Metabolites detected in Diaporthe nobilis mycelium by negative-mode reverse-phase LC-MS

Diaporthe nobilis is a fungus that causes postharvest rot of kiwifruit. Mycelia grown in potato dextrose broth were either left untreated or exposed for 12 hours to 2% cell-free culture supernatant of Bacillus velezensis A4, a biocontrol bacterium whose supernatant carries antifungal lipopeptides. Methanol extracts were analysed by untargeted LC-MS, and this page lists the compounds named across both conditions together.

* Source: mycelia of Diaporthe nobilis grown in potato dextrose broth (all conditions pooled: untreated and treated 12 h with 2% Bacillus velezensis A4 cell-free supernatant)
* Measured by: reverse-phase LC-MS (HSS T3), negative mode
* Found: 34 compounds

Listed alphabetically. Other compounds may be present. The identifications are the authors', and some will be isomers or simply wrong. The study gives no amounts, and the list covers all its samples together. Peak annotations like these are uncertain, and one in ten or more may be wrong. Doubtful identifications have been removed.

2-Isopropylmalic acid; 3-Hydroxy-3-methylglutaric acid; 3-Phosphoglyceric acid; 6-Phosphogluconic acid; 9-HODE; Aconitic acid; Allantoin; AMP.
Aspartic acid; Citric acid; Cystathionine; Glutamic acid; Glutamine; GMP; Guanosine; Isocitric acid.
Linoleic acid; LPE 18:1; LPE 18:2; Malic acid; Mannitol; N-Acetylglucosamine 6-phosphate; N-Acetylglutamic acid; PA 16:0_18:2.
PA 18:1_18:2; Pantothenic acid; PE 16:0_18:2; PE 18:1_18:2; Phenylalanine; Pyroglutamic acid; Serine; Trehalose 6-phosphate.
UDP-N-acetylglucosamine; Xanthine.

Central carbon metabolism is well represented: citric, isocitric, aconitic and malic acids from the TCA cycle, together with 3-phosphoglycerate and 6-phosphogluconate. Mannitol is a typical storage and stress carbohydrate of filamentous fungi, and trehalose 6-phosphate is the precursor of trehalose. The phospholipids detected mostly carry linoleate (18:2), alongside free linoleic acid and its oxidation product 9-HODE.